## Pentitol

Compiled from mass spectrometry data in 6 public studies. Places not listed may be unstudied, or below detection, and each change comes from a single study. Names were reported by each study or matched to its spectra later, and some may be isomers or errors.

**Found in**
• Jurkat cells (Homo sapiens) [1 study]
• MOLT-16 cells (Homo sapiens) [1 study]
• colon (Macaca fascicularis) [1 study]
• blood plasma (Mus musculus) [1 study]
• leaf (Nicotiana tabacum) [1 study]
• leaf (Withania somnifera) [1 study]
• grassland soil (microbial community) [1 study]